**Leaf metabolites in two wild soybean (Glycine soja) ecotypes under normal and low potassium supply**

Seedlings of two wild soybean ecotypes, one of them (GS2) described as tolerant of nutrient-poor soils, were grown with normal potassium or under low potassium stress for two weeks. Their leaves were then profiled by gas chromatography-mass spectrometry after derivatization. Potassium is a major plant nutrient needed for osmotic balance, enzyme activation and photosynthesis, and a shortage disturbs carbon and nitrogen metabolism.

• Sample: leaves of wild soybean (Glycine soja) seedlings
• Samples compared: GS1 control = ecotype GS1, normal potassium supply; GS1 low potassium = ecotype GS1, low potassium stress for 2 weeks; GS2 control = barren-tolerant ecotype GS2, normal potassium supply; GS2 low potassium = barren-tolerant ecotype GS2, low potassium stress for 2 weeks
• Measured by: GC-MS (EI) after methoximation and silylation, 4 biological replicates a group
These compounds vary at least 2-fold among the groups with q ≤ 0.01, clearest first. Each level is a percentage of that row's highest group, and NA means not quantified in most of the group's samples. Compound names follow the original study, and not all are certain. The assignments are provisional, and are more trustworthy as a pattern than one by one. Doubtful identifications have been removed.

• Asparagine: GS1 control = 58, GS1 low potassium = 100, GS2 control = 11, GS2 low potassium = 5
• 2-Oxoglutaric acid: GS1 control = 100, GS1 low potassium = 63, GS2 control = 23, GS2 low potassium = 33
• Phenylalanine: GS1 control = 53, GS1 low potassium = 100, GS2 control = 26, GS2 low potassium = 14
• Glutamic acid: GS1 control = 100, GS1 low potassium = 80, GS2 control = 34, GS2 low potassium = 23
• Salicylic acid: GS1 control = 34, GS1 low potassium = 60, GS2 control = 71, GS2 low potassium = 100
• Glucose 6-phosphate: GS1 control = 100, GS1 low potassium = 65, GS2 control = 31, GS2 low potassium = 25
• Phytol: GS1 control = 26, GS1 low potassium = 31, GS2 control = 86, GS2 low potassium = 100
• Allantoic acid: GS1 control = 43, GS1 low potassium = 40, GS2 control = 80, GS2 low potassium = 100
• Aspartic acid: GS1 control = 83, GS1 low potassium = 100, GS2 control = 37, GS2 low potassium = 33
• Glycine: GS1 control = 42, GS1 low potassium = 61, GS2 control = 100, GS2 low potassium = 88
• Proline: GS1 control = 87, GS1 low potassium = 100, GS2 control = 18, GS2 low potassium = 25
• Pyroglutamic acid: GS1 control = 100, GS1 low potassium = 97, GS2 control = 54, GS2 low potassium = 46
• Isoleucine: GS1 control = 68, GS1 low potassium = 100, GS2 control = 44, GS2 low potassium = 35
• Valine: GS1 control = 85, GS1 low potassium = 100, GS2 control = 58, GS2 low potassium = 39
• Malic acid: GS1 control = 88, GS1 low potassium = 100, GS2 control = 46, GS2 low potassium = 39

Most of the variation follows ecotype more than potassium supply. The GS1 leaves are higher in amino acids such as asparagine, proline, glutamic and aspartic acid, and in 2-oxoglutaric acid, while the GS2 leaves are higher in salicylic acid, phytol, allantoic acid and glycine. Because the two ecotypes are separate wild accessions, differences between them reflect their whole genetic background and not any single trait.